# HexCer 18:1;O2/16:0;O

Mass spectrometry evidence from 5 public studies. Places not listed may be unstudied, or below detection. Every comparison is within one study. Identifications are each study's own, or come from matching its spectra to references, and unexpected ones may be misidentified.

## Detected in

seedling (Arabidopsis thaliana) — 1 study
seed (Chenopodium album) — 1 study
seed (Chenopodium formosanum) — 1 study
seed (Chenopodium quinoa) — 1 study
colorectal tumor (Homo sapiens) — 1 study
feces (Mus musculus) — 1 study
colon contents (Mus musculus) — 1 study
colon contents (Mus musculus with Trichinella spiralis) — 1 study